# Trifluridine versus DMSO vehicle in human Hep-G2 cells: polar metabolites (HILIC, negative mode)

Hep-G2 human hepatoblastoma cells were exposed for 2 h to 1 mM trifluridine, a fluorinated thymidine analogue that is phosphorylated in cells, inhibits thymidylate synthase and is incorporated into DNA, or to the DMSO vehicle. Polar metabolites were measured by HILIC LC-MS in negative ion mode.

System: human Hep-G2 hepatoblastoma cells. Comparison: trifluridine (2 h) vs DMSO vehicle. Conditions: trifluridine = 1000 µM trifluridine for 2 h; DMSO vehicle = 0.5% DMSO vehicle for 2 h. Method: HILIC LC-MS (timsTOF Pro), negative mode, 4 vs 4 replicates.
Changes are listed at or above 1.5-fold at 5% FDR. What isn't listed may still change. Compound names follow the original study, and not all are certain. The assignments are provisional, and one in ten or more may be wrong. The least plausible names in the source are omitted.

Of 14 compounds compared, 1 was higher and none lower in “trifluridine” than in “DMSO vehicle”.

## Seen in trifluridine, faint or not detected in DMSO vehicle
Trifluridine: 4/4 replicates.

The drug itself is detected in the treated cells and not in controls.